# 2-Nonanone

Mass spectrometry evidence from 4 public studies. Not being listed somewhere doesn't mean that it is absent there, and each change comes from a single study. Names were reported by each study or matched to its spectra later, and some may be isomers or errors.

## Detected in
feces (Homo sapiens): 1 study
cheese (Ovis aries with Penicillium roqueforti): 1 study
salt marsh sediment (microbial community): 1 study

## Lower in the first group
48 h vs 24 h after inoculation [headspace volatiles of Francisella tularensis subsp. novicida U112 liquid cultures]: 1.9-fold (n=3)